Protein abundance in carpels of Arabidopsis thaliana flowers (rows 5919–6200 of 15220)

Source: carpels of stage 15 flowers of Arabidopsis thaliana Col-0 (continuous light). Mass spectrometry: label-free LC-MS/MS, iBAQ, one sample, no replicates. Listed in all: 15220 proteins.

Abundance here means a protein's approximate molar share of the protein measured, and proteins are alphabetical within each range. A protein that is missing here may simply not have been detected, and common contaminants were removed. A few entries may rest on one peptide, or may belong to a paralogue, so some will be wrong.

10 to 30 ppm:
Gene	Accession	Name
A36	Q4V3D2	Aspartic proteinase 36
ABCC5	Q7GB25	ABC transporter C family member 5
ABCG8	Q9FLX5	ABC transporter G family member 8
ACA4	O22218	Calcium-transporting ATPase 4, plasma membrane-type
ADK	Q9ZUU1	Adenylate kinase 1, chloroplastic
AGD3	Q5W7F2	ADP-ribosylation factor GTPase-activating protein AGD3
AHA9	Q42556	ATPase 9, plasma membrane-type
AIG2LD	A8MRP2	AIG2-like protein D
AIP1-1	Q9ZU34	Actin-interacting protein 1-1
AP3BA	Q9M2T1	AP3-complex subunit beta-A
ARP	P45951	DNA-(apurinic or apyrimidinic site) endonuclease, chloroplastic
ARP3	Q9SAF1	Actin-related protein 3
ASK4	Q9LNT9	SKP1-like protein 4
ASN1	P49078	Asparagine synthetase [glutamine-hydrolyzing] 1
At1g01305	AT1G01305	Uncharacterized protein
At1g04670	AT1G04670	Uncharacterized protein
At1g04900	AT1G04900	Protein arginine methyltransferase NDUFAF7
At1g05270	AT1G05270	(thale cress) hypothetical protein
At1g06010	AT1G06010	Basic leucine zipper/W2 domain protein
At1g06200	AT1G06200	Peptidase S24/S26A/S26B/S26C family protein
At1g06650	Q8H1S4	1-aminocyclopropane-1-carboxylate oxidase homolog 3
AT1G07705	AT1G07705	
At1g09520	AT1G09520	(thale cress) hypothetical protein
At1g11090	AT1G11090	(thale cress) hypothetical protein
At1g13190	AT1G13190	F3F19.21 protein
At1g15370	AT1G15370	Coatomer subunit zeta
At1g18720	AT1G18720	At1g18720/F6A14_17
At1g19370	AT1G19370	F18O14.9
At1g20770	AT1G20770	Vacuolar ATPase assembly protein VMA22
At1g22180	AT1G22180	CRAL-TRIO domain-containing protein
At1g23180	AT1G23180	ARM repeat superfamily protein
At1g27430	AT1G27430	GYF domain-containing protein
At1g29830	AT1G29830	Uncharacterized protein
At1g30680	B5X582	Twinkle homolog protein, chloroplastic/mitochondrial
At1g35220	AT1G35220	FAM91 carboxy-terminus protein
At1g35420	AT1G35420	Carboxymethylenebutenolidase homolog
At1g36280	AT1G36280	Adenylosuccinate lyase
At1g47380	Q9FX08	Probable protein phosphatase 2C 12
At1g48210	AT1G48210	Protein kinase superfamily protein
At1g49730	Q9FX99	Probable receptor-like protein kinase At1g49730
AT1G50120	AT1G50120	
At1g50620	AT1G50620	PHD-type domain-containing protein
At1g54500	AT1G54500	At1g54500/F20D21_31
AT1G61980	AT1G61980	
At1g64385	AT1G64385	At1g64385
At1g66940	AT1G66940	non-specific serine/threonine protein kinase
At1g68070	AT1G68070	RING-type E3 ubiquitin transferase
At1g68185	AT1G68185	Ubiquitin-like superfamily protein
At1g68650	Q9SX28	GDT1-like protein 5
At1g68680	AT1G68680	At1g68680
At1g74530	AT1G74530	At1g74530
At1g77880	Q9SH13	Putative F-box protein At1g77880
At2g04410	AT2G04410	RPM1-interacting protein 4 (RIN4) family protein
At2g18400	AT2G18400	Putative ribosomal protein L6
At2g20390	AT2G20390	Cytochrome oxidase complex assembly protein
At2g21290	Q9SJU8	Small ribosomal subunit protein bTHXm
At2g23930	O82221	Probable small nuclear ribonucleoprotein G
At2g27290	AT2G27290	At2g27290
At2g31425	AT2G31425	Plant invertase/pectin methylesterase inhibitor superfamily protein
At2g40815	AT2G40815	Calcium-dependent lipid-binding (CaLB domain) family protein
At2g44760	AT2G44760	Dihydroorotate dehydrogenase (DUF3598)
At2g47370	AT2G47370	Calcium-dependent phosphotriesterase superfamily protein
At3g01160	AT3G01160	Pre-rRNA-processing ESF1-like protein
At3g04560	AT3G04560	F7O18.3 protein
At3g05190	Q8W0Z7	Branched-chain-amino-acid aminotransferase-like protein 1
At3g08930	Q9SR93	LIMR family protein At3g08930
AT3G13670	AT3G13670	
At3g17340	AT3G17340	ARM repeat superfamily protein
At3g17930	AT3G17930	DAC
At3g18640	Q9LIH5	Zinc finger CCCH domain-containing protein 38
At3g47610	AT3G47610	(thale cress) hypothetical protein
At3g52120	Q94C11	SURP and G-patch domain-containing protein 1-like protein
At3g56510	AT3G56510	RRM domain-containing protein
At3g58180	Q94JW0	Deoxyhypusine hydroxylase
At3g62330	AT3G62330	Zinc knuckle (CCHC-type) family protein
At3g62810	AT3G62810	(thale cress) hypothetical protein
At4g09620	AT4G09620	Uncharacterized protein At4g09620
At4g11270	AT4G11270	Uncharacterized protein At4g11270
At4g11410	AT4G11410	NAD(P)-binding Rossmann-fold superfamily protein
At4g15620	O23413	CASP-like protein 1E2
At4g18930	O04147	Cyclic phosphodiesterase
At4g22300	Q8GYK2	Probable carboxylesterase SOBER1-like
At4g26450	P0CB21	Uncharacterized protein At4g26450
At4g26550	AT4G26550	Vesicle transport protein
At4g26860	AT4G26860	Pyridoxal phosphate homeostasis protein
At4g27720	AT4G27720	Molybdate-anion transporter
At4g30330	AT4G30330	Small nuclear ribonucleoprotein E
At4g30500	AT4G30500	Uncharacterized protein AT4g30500
At4g33110	AT4G33110	S-adenosyl-L-methionine-dependent methyltransferases superfamily protein
At4g33500	Q93V88	Probable protein phosphatase 2C 62
At4g35150	AT4G35150	O-methyltransferase family protein
At4g36945	AT4G36945	PI-PLC X domain-containing protein At5g67130
At4g37330	AT4G37330	Cytochrome P450 like protein
At5g05100	AT5G05100	(thale cress) hypothetical protein
At5g07590	AT5G07590	WD repeat-containing protein WRAP73
At5g10070	AT5G10070	18S rRNA aminocarboxypropyltransferase
At5g10900	Q9LEV0	Serine/threonine-protein phosphatase 7 inactive homolog
At5g12120	AT5G12120	(thale cress) hypothetical protein
At5g15750	AT5G15750	U3 small nucleolar ribonucleoprotein protein IMP3
At5g16060	AT5G16060	COX assembly mitochondrial protein
At5g16940	AT5G16940	Carbon-sulfur lyase
At5g17060	AT5G17060	ADP-ribosylation factor
AT5G18790	AT5G18790	
At5g20140	AT5G20140	(thale cress) hypothetical protein
At5g22120	AT5G22120	Uncharacterized protein At5g22120
AT5G23200	AT5G23200	
At5g23920	AT5G23920	DUF7733 domain-containing protein
At5g25475	Q680D9	B3 domain-containing protein At5g25475
At5g25590	AT5G25590	Uncharacterized protein
At5g25940	AT5G25940	Nodulin-like protein
At5g26760	F4K1B1	Putative RNA polymerase II subunit B1 CTD phosphatase RPAP2 homolog
At5g26880	AT5G26880	AGL26
At5g27410	Q9ASR4	Branched-chain-amino-acid aminotransferase-like protein 2
At5g32450	AT5G32450	RRM domain-containing protein
AT5G43310	AT5G43310	
At5g44450	Q5PP70	Alpha N-terminal protein methyltransferase 1
At5g49100	AT5G49100	Vitellogenin-like protein
At5g49400	AT5G49400	(thale cress) hypothetical protein
At5g49945	Q94CC0	Uncharacterized protein At5g49945
At5g51840	AT5G51840	RAB6-interacting golgin
At5g52180	AT5G52180	Dbj|BAA83359.1
At5g52220	AT5G52220	Chromosome transmission fidelity-like protein
At5g53330	AT5G53330	(thale cress) hypothetical protein
At5g55180	AT5G55180	glucan endo-1,3-beta-D-glucosidase
At5g55610	AT5G55610	Isopentenyl-diphosphate delta-isomerase
At5g57040	AT5G57040	VOC domain-containing protein
At5g57410	AT5G57410	(thale cress) hypothetical protein
At5g61330	AT5G61330	Uncharacterized protein
At5g62140	AT5G62140	Uncharacterized protein At5g62140
At5g64730	AT5G64730	WD repeat domain-containing protein 83
At5g65250	AT5G65250	Transmembrane protein
At5g65860	AT5G65860	Protein arginine N-methyltransferase 2
At5g66290	AT5G66290	BLOC-1-related complex subunit 5
At5g67460	AT5G67460	glucan endo-1,3-beta-D-glucosidase
ATG6	Q9M367	Beclin-1-like protein
ATMAP4K	AT1G53165	
ATXR3	O23372	Histone-lysine N-methyltransferase ATXR3
AUX1	Q96247	Auxin transporter protein 1
BAM8	Q9FH80	Beta-amylase 8
BBR	Q9LT17	E3 ubiquitin ligase BIG BROTHER-related
BCAT1	Q93Y32	Branched-chain-amino-acid aminotransferase 1, mitochondrial
BGAL15	Q9C6W4	Beta-galactosidase 15
BGLU15	O64879	Beta-glucosidase 15
BLI	Q9LIQ9	Protein BLISTER
BRCC36A	AT1G80210	
CAMTA2	Q6NPP4	Calmodulin-binding transcription activator 2
CAR7	Q9SSL1	Protein C2-DOMAIN ABA-RELATED 7
CCB1	Q9LSE4	Protein COFACTOR ASSEMBLY OF COMPLEX C SUBUNIT B CCB1, chloroplastic
CDS5	Q9M001	Phosphatidate cytidylyltransferase 5, chloroplastic
CESA6	Q94JQ6	Cellulose synthase A catalytic subunit 6 [UDP-forming]
CPK32	Q6NLQ6	Calcium-dependent protein kinase 32
CPL2	Q5YDB5	RNA polymerase II C-terminal domain phosphatase-like 2
CTU2	O65628	Cytoplasmic tRNA 2-thiolation protein 2
CYP72A11	Q9LUC9	Cytochrome P450 72A11
DDA1	Q9FFS4	DET1- and DDB1-associated protein 1
DFRA	P51102	Dihydroflavonol 4-reductase
DPBF3	Q9LES3	ABSCISIC ACID-INSENSITIVE 5-like protein 2
EDR2	F4JSE7	Protein ENHANCED DISEASE RESISTANCE 2
EMB2369	Q9XEA0	Leucine--tRNA ligase, chloroplastic/mitochondrial
ENODL9	Q9LJU1	Early nodulin-like protein 9
ENT1	Q8VXY7	Equilibrative nucleotide transporter 1
ERF110	Q70II3	Ethylene-responsive transcription factor ERF110
EXO70B1	Q9FGH9	Exocyst complex component EXO70B1
EXO70C2	Q9FFX6	Exocyst complex component EXO70C2
FBL10	Q9SDA8	F-box/LRR-repeat protein 10
FLA4	Q9SNC3	Fasciclin-like arabinogalactan protein 4
FRS12	Q3E7I5	Protein FAR1-RELATED SEQUENCE 12
FTSHI5	F4J3N2	Probable inactive ATP-dependent zinc metalloprotease FTSHI 5, chloroplastic
GGT2	Q680I5	Glutathione hydrolase 2
GH3.10	Q9ZNS2	Indole-3-acetic acid-amido synthetase GH3.10
GPAT9	Q8GWG0	Glycerol-3-phosphate acyltransferase 9
GPL1	Q8VYD2	GLABROUS1 enhancer-binding protein-like 1
GSTZ1	Q9ZVQ3	Glutathione S-transferase Z1
GT-2	Q39117	Trihelix transcription factor GT-2
GTE7	Q7Y214	Transcription factor GTE7
HAG1	Q9AR19	Histone acetyltransferase GCN5
HAKAI	Q9LFC0	E3 ubiquitin-protein ligase HAKAI homolog
HDA9	Q8H0W2	Histone deacetylase 9
HEN1	Q9C5Q8	Small RNA 2'-O-methyltransferase
HEXO2	Q9SYK0	Beta-hexosaminidase 2
HPAT3	Q9FY51	Hydroxyproline O-arabinosyltransferase 3
ICR4	Q9M9F9	Interactor of constitutive active ROPs 4
ICU11	Q3ED68	2-oxoglutarate and iron-dependent oxygenase domain-containing protein ICU11
IDD4	Q8GYC1	Protein indeterminate-domain 4, chloroplastic
IDD5	Q9ZUL3	Protein indeterminate-domain 5, chloroplastic
IF3-1	Q6NLP2	Translation initiation factor IF3-1, mitochondrial
IGMT5	Q9SRD4	Indole glucosinolate O-methyltransferase 5
ILL3	O81641	IAA-amino acid hydrolase ILR1-like 3
IQD29	A0A1P8B0B7	Protein IQ-DOMAIN 29
IREH1	F4J6F6	Probable serine/threonine protein kinase IREH1
ISA1	O04196	Isoamylase 1, chloroplastic
JMJ25	Q9SSE9	Lysine-specific demethylase JMJ25
KINB1	Q84VQ1	SNF1-related protein kinase regulatory subunit beta-1
LA2	Q0V7U7	La protein 2
LCR34	P82749	Putative defensin-like protein 142
LCY1	Q38933	Lycopene beta cyclase, chloroplastic
LIGB	Q949R4	Extradiol ring-cleavage dioxygenase
LKR/SDH	Q9SMZ4	Alpha-aminoadipic semialdehyde synthase
LON2	O64948	Lon protease homolog 2, peroxisomal
LPAT1	Q8GXU8	1-acyl-sn-glycerol-3-phosphate acyltransferase LPAT1, chloroplastic
LRX7	Q4PSE6	Leucine-rich repeat extensin-like protein 7
MBP2C	Q9LEZ4	Protein MICROTUBULE BINDING PROTEIN 2C
MBS1	Q9M8S0	Protein METHYLENE BLUE SENSITIVITY 1
MED26C	F4KFC7	Probable mediator of RNA polymerase II transcription subunit 26c
MED6	F4IXJ7	Mediator of RNA polymerase II transcription subunit 6
MES16	O23512	pFDCC methylesterase MES16
MGP4	Q9M146	UDP-D-xylose:L-fucose alpha-1,3-D-xylosyltransferase MGP4
MIP2	Q9FIN7	MAG2-interacting protein 2
MKP1	Q9C5S1	Protein-tyrosine-phosphatase MKP1
MSH2	O24617	DNA mismatch repair protein MSH2
NAC026	F4HYV5	NAC domain-containing protein 26
NDC80	Q9M1G5	Kinetochore protein NDC80 homolog
ndhS	Q9T0A4	NAD(P)H-quinone oxidoreductase subunit S, chloroplastic
NEK7	Q9LHI7	Serine/threonine-protein kinase Nek7
NIH	F4IDQ6	DExH-box ATP-dependent RNA helicase DExH2
NIR1	Q39161	Ferredoxin--nitrite reductase, chloroplastic
NOA1	Q66GP9	NO-associated protein 1, chloroplastic/mitochondrial
NPF1.2	Q9M817	Protein NRT1/ PTR FAMILY 1.2
NSP1	Q9SDM9	Thiohydroximate-O-sulfate sulfur/sulfate-lyase (nitrile-forming) NSP1
NSUN5	Q8GYE8	25S rRNA (cytosine-C(5))-methyltransferase NSUN5
NUDT23	P93740	Nudix hydrolase 23, chloroplastic
OFUT14	Q501D6	O-fucosyltransferase 14
ORP1C	Q8L751	Oxysterol-binding protein-related protein 1C
PAO3	Q9LYT1	Polyamine oxidase 3
PCAP2	Q9LU05	Plasma membrane-associated cation-binding protein 2
PDL2	Q6QJ72	Pterin-4-alpha-carbinolamine dehydratase 2, mitochondrial
PHO1-H5	Q6R8G5	Phosphate transporter PHO1 homolog 5
PHOT2	P93025	Phototropin-2
PIP2-8	Q9ZVX8	Probable aquaporin PIP2-8
PLA2-BETA	Q8GZB4	Phospholipase A2-beta
PLMT	Q9SAH5	Phosphatidyl-N-methylethanolamine N-methyltransferase
PME21	Q8GX86	Probable pectinesterase/pectinesterase inhibitor 21
PNC1	Q9MA90	Peroxisomal adenine nucleotide carrier 1
PPH1	P49599	Protein phosphatase 2C 57
PRT6	F4KCC2	E3 ubiquitin-protein ligase PRT6
PSAE2	Q9S714	Photosystem I reaction center subunit IV B, chloroplastic
PTC52	Q8W496	Protochlorophyllide-dependent translocon component 52, chloroplastic
PXC1	Q9SJQ1	Leucine-rich repeat receptor-like protein kinase PXC1
RABA2D	Q9FIF9	Ras-related protein RABA2d
RABC2A	O49841	Ras-related protein RABC2a
RDM1	Q9LUJ3	Protein RDM1
REIL2	Q9ZQ18	Cytoplasmic 60S subunit biogenesis factor REI1 homolog 2
REM1.4	Q9FFA5	Remorin 1.4
RFS4	Q9SYJ4	Probable galactinol--sucrose galactosyltransferase 4
RFS6	Q8RX87	Probable galactinol--sucrose galactosyltransferase 6
RH16	Q9SW44	DEAD-box ATP-dependent RNA helicase 16
RH47	Q8W4E1	DEAD-box ATP-dependent RNA helicase 47, mitochondrial
RH57	Q84TG1	DEAD-box ATP-dependent RNA helicase 57
RID1	F4IE66	Pre-mRNA-splicing factor ATP-dependent RNA helicase DEAH10
SAC8	Q96328	Phosphoinositide phosphatase SAC8
SCRL20	P82639	Putative defensin-like protein 236
SIZ1	Q680Q4	E3 SUMO-protein ligase SIZ1
SRF8	Q6R2J8	Protein STRUBBELIG-RECEPTOR FAMILY 8
SRL1	Q8RWB1	Pre-mRNA splicing factor SR-like 1
SS4	Q0WVX5	Probable starch synthase 4, chloroplastic/amyloplastic
STE1	Q39208	Delta(7)-sterol-C5(6)-desaturase 1
SUA	F4JCU0	SUPPRESSOR OF ABI3-5
SUC5	Q9C8X2	Sucrose transport protein SUC5
SWI3B	Q84JG2	SWI/SNF complex subunit SWI3B
TAF11	Q9M565	Transcription initiation factor TFIID subunit 11
TAF14B	Q9FH40	Transcription initiation factor TFIID subunit 14b
TBL35	Q8RXQ1	Protein trichome birefringence-like 35
TBL38	AT1G29050	
TCX5	Q9SZD1	Protein tesmin/TSO1-like CXC 5
TFIIA-S	Q39236	Transcription initiation factor IIA subunit 2
TGD3	Q9AT00	Protein TRIGALACTOSYLDIACYLGLYCEROL 3, chloroplastic
THY-2	Q05763	Bifunctional dihydrofolate reductase-thymidylate synthase 2
TMKL1	P33543	Putative kinase-like protein TMKL1
TOL5	Q9FFQ0	TOM1-like protein 5
TOM2AH2	Q93XY5	Tetraspanin-18
TOPP4	P48484	Serine/threonine-protein phosphatase PP1 isozyme 4
TOPP6	P48486	Serine/threonine-protein phosphatase PP1 isozyme 6
TOUSLED	Q39238	Serine/threonine-protein kinase TOUSLED
TPS6	Q94AH8	Alpha,alpha-trehalose-phosphate synthase [UDP-forming] 6
TRO	Q9C8J7	Protein TRAUCO
UBC32	Q9LSP7	Ubiquitin-conjugating enzyme E2 32
UTR3	Q9M9S6	UDP-galactose/UDP-glucose transporter 3
VIR	F4J8G7	Protein virilizer homolog
VSR3	O80977	Vacuolar-sorting receptor 3
VTE7	Q84JL7	Alpha/beta hydrolase domain-containing protein VTE7
WDL4	Q9SJ62	Protein WVD2-like 4
ycf2-A	P56786	Protein Ycf2